## Polar metabolites in mature milk of Nubian goats (Capra hircus)

Nubian goats are a dual-purpose breed known for milk rich in fat. Milk was collected on a dairy goat farm in Liaoning at least two weeks after kidding. The hydrophilic metabolites were extracted with cold organic solvent and measured by HILIC chromatography with positive-mode electrospray mass spectrometry.

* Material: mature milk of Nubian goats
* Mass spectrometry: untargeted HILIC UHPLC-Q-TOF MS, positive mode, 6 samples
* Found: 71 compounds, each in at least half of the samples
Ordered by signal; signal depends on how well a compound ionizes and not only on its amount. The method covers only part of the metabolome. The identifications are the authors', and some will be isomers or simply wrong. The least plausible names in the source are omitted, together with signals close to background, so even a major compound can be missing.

1. Carnitine
2. Betaine
3. Glycerophosphocholine
4. CAR 2:0
5. Creatine
6. Creatinine
7. Isobutyrylcarnitine
8. CAR 3:0
9. Lactose
10. Pantothenic acid
11. PC 16:0_18:2
12. Nicotinamide
13. Adenosine
14. AMP
15. Glutamine
16. Arginine
17. GMP
18. Glutamic acid
19. CAR 4:0
20. N-Methylhistidine
21. Hippuric acid
22. Citrulline
23. PC 18:1_18:1
24. SM 34:1;O2
25. GDP
26. Riboflavin
27. UDP-N-acetylglucosamine
28. PC 14:0_16:0
29. 3-Hydroxyisovalerylcarnitine
30. 1-Methyladenosine
31. Histidine
32. N6,N6,N6-Trimethyllysine
33. PE 16:0_18:2
34. LPC 16:0
35. 3-Hydroxybutyrylcarnitine
36. Glycerophosphoethanolamine
37. GDP-mannose
38. Thiamine
39. NAD+
40. Urocanic acid
41. LPC 18:1
42. PC 18:0_18:1
43. Phenylalanine
44. 5'-Methylthioadenosine
45. LPC 18:0
46. Threonine
47. ADMA
48. SM 18:1;O2/18:1
49. Tyrosine
50. CDP-choline
51. Asparagine
52. Nicotinic acid
53. Thiamine monophosphate
54. CAR 8:0
55. LPC 15:0
56. Guanine
57. DG 18:1_18:2
58. SM 18:1;O2/18:0
59. Pyridoxal
60. myo-Inositol
61. Glucose 1-phosphate
62. Glycerol 3-phosphate
63. Pro-Pro
64. DG 18:0_18:2
65. Tryptophan
66. Methionine
67. Pro-Hyp
68. CAR 12:0
69. CAR 14:0
70. Cer 18:1;O2/16:0
71. SM 18:1;O2/22:0

Carnitine, betaine, glycerophosphocholine and acetylcarnitine dominate the signal, reflecting in part their strong ionization as quaternary ammonium compounds. Adenosine, AMP, GDP and UDP-N-acetylglucosamine form a visible group of nucleosides, nucleotides and nucleotide sugars.